**Metabolites in culture medium of fetal rat brain organoids (HILIC LC-MS, positive mode)**

Brain organoids prepared from fetal rat brains were cultured alone, and the spent culture medium was collected for untargeted metabolite profiling. They serve as the normal-brain partner in a glioblastoma co-culture model. The list reflects both supplied medium components and material released by the tissue.

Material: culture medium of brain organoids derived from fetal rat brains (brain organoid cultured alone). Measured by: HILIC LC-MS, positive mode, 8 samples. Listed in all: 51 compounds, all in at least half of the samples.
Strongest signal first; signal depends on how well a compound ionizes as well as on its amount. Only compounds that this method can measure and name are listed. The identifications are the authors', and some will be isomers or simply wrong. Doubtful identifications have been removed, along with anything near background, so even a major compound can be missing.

1. Nicotinamide
2. Arginine
3. Phenylalanine
4. Isoleucine
5. CAR 5:0
6. CAR 3:0
7. Tyrosine
8. Pyroglutamic acid
9. Histidine
10. LPC 16:0
11. Hypoxanthine
12. LPC 18:1
13. Valine
14. Glutamine
15. Thiamine
16. PC 16:0_18:1
17. Carnitine
18. 2-Aminoadipic acid
19. Serine
20. N6-Acetyllysine
21. Betaine
22. 5'-Methylthioadenosine
23. Riboflavin
24. PE 18:0_18:1
25. Glutamic acid
26. PC 16:0_18:2
27. Uracil
28. PC 18:1_18:1
29. Methionine sulfoxide
30. PC 18:0_18:1
31. LPC 18:2
32. CAR 2:0
33. MG 16:0
34. PC 14:0_16:0
35. Cystine
36. ADMA
37. SM 34:1;O2
38. MG 18:0
39. PC O-16:0/18:1
40. LPC 14:0
41. Pyridoxamine
42. 1-Methyladenosine
43. Alanine
44. Asparagine
45. Glutathione
46. SM 18:1;O2/24:1
47. Deoxycytidine
48. SM 18:1;O2/18:1
49. CAR 8:0
50. CAR 10:0
51. SM 18:1;O2/22:0

Nicotinamide and arginine, both standard medium ingredients, lead the list, followed by essential amino acids. Short-chain acylcarnitines (CAR 5:0 and CAR 3:0) and lysophosphatidylcholines rank fairly high, which suggests release from the tissue. Hypoxanthine, a purine breakdown product, is also prominent.